**LPI 18:1**

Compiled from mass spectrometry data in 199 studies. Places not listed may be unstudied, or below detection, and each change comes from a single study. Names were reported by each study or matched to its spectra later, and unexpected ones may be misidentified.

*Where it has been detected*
• blood plasma (Homo sapiens) | 17 studies
• liver (Mus musculus) | 15 studies
• blood serum (Mus musculus) | 13 studies
• blood serum (Homo sapiens) | 12 studies
• feces (Mus musculus) | 8 studies
• blood serum (Rattus norvegicus) | 5 studies
• brain (Mus musculus) | 4 studies
• HCT116 cells (Homo sapiens) | 3 studies
• feces (Homo sapiens) | 3 studies
• breast milk (Homo sapiens) | 3 studies
• heart (Mus musculus) | 3 studies
• blood plasma (Bos taurus) | 2 studies
• cultured cells (Candida albicans) | 2 studies
• cecal contents (Gallus gallus) | 2 studies
• intestinal contents (Mus musculus) | 2 studies
• hippocampus (Mus musculus) | 2 studies
• colon contents (Mus musculus) | 2 studies
• colon (Mus musculus) | 2 studies
• skeletal muscle (Mus musculus) | 2 studies
• kidney (Mus musculus) | 2 studies
• grain (Oryza sativa) | 2 studies
• liver (Rattus norvegicus) | 2 studies
• blood serum (Sus scrofa) | 2 studies
• colon contents (Sus scrofa) | 2 studies
• intestinal contents (Acrossocheilus fasciatus) | 1 study
• seed (Amaranthus caudatus) | 1 study
• seed (Amaranthus cruentus) | 1 study
• seed (Amaranthus hypochondriacus) | 1 study
• mycelium (Aspergillus fumigatus) | 1 study
• brain (Bombus terrestris) | 1 study
• hemolymph (Bombus terrestris) | 1 study
• wing (Bombyx mori) | 1 study
• whole organism (Bombyx mori) | 1 study
• leaf (Camellia sinensis) | 1 study
• ovary (Canis lupus familiaris) | 1 study
• liver (Canis lupus familiaris) | 1 study
• lung (Canis lupus familiaris) | 1 study
• lung (Canis lupus familiaris with Toxocara canis) | 1 study
• ovary (Capra hircus) | 1 study
• plant-based burger (Cicer arietinum with Beta vulgaris with Daucus carota with Allium cepa with Allium sativum with Avena sativa with Manihot esculenta) | 1 study
• CHO cells (Cricetulus griseus) | 1 study
• hindgut (Cyprinus carpio) | 1 study
• hindgut (Cyprinus carpio with Aeromonas hydrophila) | 1 study
• intestinal contents (Cyprinus carpio) | 1 study
• whole adult (Drosophila melanogaster) | 1 study
• whole body (Drosophila melanogaster) | 1 study
• liver (Eleutheronema tetradactylum) | 1 study
• hepatopancreas (Eriocheir sinensis) | 1 study
• blood plasma (Gallus gallus) | 1 study
• blood plasma (Gallus gallus with Mycoplasma synoviae) | 1 study
• jejunal contents (Gallus gallus) | 1 study
• subcutaneous adipose tissue (Gallus gallus domesticus) | 1 study
• fermented soybean (Glycine max) | 1 study
• seed (Glycine max) | 1 study
• carotid atherosclerotic plaque (Homo sapiens) | 1 study
• MDA-MB-231 cells (Homo sapiens) | 1 study
• skeletal muscle (Homo sapiens) | 1 study
• heart left ventricle (Homo sapiens) | 1 study
• colorectal tumor (Homo sapiens) | 1 study
• DLD-1 cells (Homo sapiens) | 1 study
• diabetic foot ulcer (Homo sapiens with Staphylococcus aureus) | 1 study
• colon (Homo sapiens) | 1 study
• HEC-1-B cells (Homo sapiens) | 1 study
• left atrial appendage (Homo sapiens) | 1 study
• tear fluid (Homo sapiens) | 1 study
• N/TERT-1 cells (Homo sapiens) | 1 study
• 786-O xenograft tumor (Homo sapiens with Mus musculus) | 1 study
• sputum (Homo sapiens) | 1 study
• Ramos cells (Homo sapiens) | 1 study
• saliva (Homo sapiens) | 1 study
• skin (Homo sapiens) | 1 study
• patient-derived xenograft tumor (Homo sapiens with Mus musculus) | 1 study
• breast tumor (Homo sapiens) | 1 study
• meconium (Homo sapiens) | 1 study
• glioblastoma xenograft (Homo sapiens with Mus musculus) | 1 study
• cerebral cortex (Homo sapiens) | 1 study
• PANC-1 cells (Homo sapiens) | 1 study
• SW1990 cells (Homo sapiens) | 1 study
• pancreas (Homo sapiens) | 1 study
• Panc 10.05 cells (Homo sapiens) | 1 study
• breast cancer cell lines (Homo sapiens) | 1 study
• ISE6 cells (Ixodes scapularis) | 1 study
• ISE6 cells (Ixodes scapularis with Anaplasma phagocytophilum) | 1 study
• ISE6 cells (Ixodes scapularis with Rickettsia buchneri) | 1 study
• cultured cells (Komagataella phaffii) | 1 study
• shoot (Lavandula angustifolia) | 1 study
• forewing (Lycorma delicatula) | 1 study
• feces (Manis javanica with Manis pentadactyla) | 1 study
• lung (Mus musculus) | 1 study
• bone marrow-derived dendritic cells (Mus musculus) | 1 study
• cancer-associated adipocytes (Mus musculus) | 1 study
• tumor-associated macrophages (Mus musculus) | 1 study
• oral squamous cell carcinoma (Mus musculus) | 1 study
• hepatocellular carcinoma (Mus musculus) | 1 study
• medial prefrontal cortex (Mus musculus) | 1 study
• BV-2 cells (Mus musculus) | 1 study
• frontal lobe (Mus musculus) | 1 study
• skin wound (Mus musculus) | 1 study
• feces (Mus musculus with Limosilactobacillus fermentum) | 1 study
• skin (Mus musculus) | 1 study
• inguinal white adipose tissue (Mus musculus) | 1 study
• MSIE cells (Mus musculus) | 1 study
• cecal contents (Mus musculus) | 1 study
• gastrocnemius muscle (Mus musculus) | 1 study
• liver tumor (Mus musculus) | 1 study
• colorectal tumor (Mus musculus) | 1 study
• blood plasma (Mus musculus) | 1 study
• stomach (Mus musculus) | 1 study
• inner ear (Mus musculus) | 1 study
• lens fiber cells (Mus musculus) | 1 study
• epididymal white adipose tissue (Mus musculus) | 1 study
• visceral white adipose tissue (Mus musculus) | 1 study
• embryonic stem cells (Mus musculus) | 1 study
• prostate (Mus musculus) | 1 study
• placenta (Mus musculus) | 1 study
• brown adipose tissue (Mus musculus) | 1 study
• quadriceps muscle (Mus musculus) | 1 study
• megakaryocytes (Mus musculus) | 1 study
• cerebral cortex (Mus musculus) | 1 study
• macrophages (Mus musculus) | 1 study
• striatum (Mus musculus) | 1 study
• bone marrow stromal cells (Mus musculus) | 1 study
• abdominal aorta (Oryctolagus cuniculus) | 1 study
• colonic contents (Ovis aries) | 1 study
• skeletal muscle satellite cells (Ovis aries) | 1 study
• root (Prunus mume with Prunus persica) | 1 study
• root (Prunus mume) | 1 study
• blood plasma (Rattus norvegicus) | 1 study
• esophagus (Rattus norvegicus) | 1 study
• myocardium (Rattus norvegicus) | 1 study
• cultured cells (Saccharomyces cerevisiae) | 1 study
• cultured cells (Schizosaccharomyces pombe) | 1 study
• backfat (Sus scrofa) | 1 study
• jejunum (Sus scrofa) | 1 study
• heart (Sus scrofa) | 1 study
• liver (Sus scrofa) | 1 study
• ileum (Sus scrofa) | 1 study
• pupa (Telenomus remus) | 1 study
• larva (Tenebrio molitor) | 1 study
• compost (microbial community with Agaricus bisporus) | 1 study
• fermented soybean (microbial community with Glycine max) | 1 study
• supragingival dental plaque (microbial community with Homo sapiens) | 1 study
• hindgut (microbial community with Bombus terrestris) | 1 study

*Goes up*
• abdominal aorta of New Zealand white rabbits; balloon-injury atherosclerosis vs sham operation: 5-fold (n=6)
• EDTA blood plasma of adults; transplant recipients without GvHD (day 90) vs healthy sibling donors: 1.7-fold (n=31)
• serum of adult COVID-19 patients without major comorbidities; fatal vs asymptomatic COVID-19: 2.1-fold (n=16)
• mature unmilled grains of Asian rice (Oryza sativa) varieties; black rice varieties vs red rice varieties: 2.2-fold (n=24)
• haemolymph of adult Bombus terrestris worker bees; Lactobacillus apis supplementation (9 days) vs unsupplemented: 2.6-fold (n=6)
• liver of young male C57BL/6J mice; modified 30% cellulose fiber diet vs regular diet: 3.1-fold (n=5)
• dorsolateral prostate lobes of 24-week-old FVB mice; Hi-MYC vs wild type, both on control diet: 4.3-fold (n=6)
• dorsolateral prostate lobes of 24-week-old FVB mice; Hi-MYC vs wild type, both on high-fat diet: 5.9-fold (n=6)
• skin biopsies from the lower leg of older human adults; acute wound edge day 7 vs unwounded skin: 2-fold (n=13)
• skin biopsies from the lower leg of older human adults; chronic venous ulcer edge vs unwounded skin: 1.9-fold (n=9)
• biofilm-infected diabetic skin wound tissue of C57BL/6J mice; Rhein hydrogel vs vehicle: 4.1-fold (n=3)

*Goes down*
• blood plasma of male Sprague-Dawley rats; high-fat high-fructose diet vs basal diet (10 weeks): 2.6-fold (n=6)
• serum of male C57BL/6 mice; intratracheal LPS (8 h) vs saline: 2.1-fold (n=5)
• blood serum of 87-week-old female C57BL/6J mice; calorie restriction (fasted overnight) vs ad libitum feeding (not fasted): 2.5-fold (n=8)
• blood serum of 87-week-old female C57BL/6J mice; calorie restriction in two meals (fasted overnight) vs ad libitum feeding (not fasted): 2-fold (n=8)
• mature unmilled grains of Asian rice (Oryza sativa) varieties; black rice varieties vs brown rice varieties: 4.9-fold (n=4)
• mature unmilled grains of Asian rice (Oryza sativa) varieties; red rice varieties vs brown rice varieties: 13-fold (n=4)
• liver of male ICR mice; tetracycline vs saline: 3.3-fold (n=7)
• liver of mice; female vs male, both XY sex chromosomes: 1.6-fold (n=11)
• liver of mice; female vs male, both XX sex chromosomes: 1.7-fold (n=10)
• pancreatic tissue from patients with pancreatic ductal adenocarcinoma; PDAC tumor vs non-tumor pancreatic tissue: 2.8-fold (n=33)
• human Ramos Burkitt lymphoma cells; oligomycin (1 µM overnight) vs untreated, wild type: 2-fold (n=4)
• seeds of Glycine max at late maturity (100 days); high-protein low-oil substitution line vs Suinong14: 55-fold (n=6)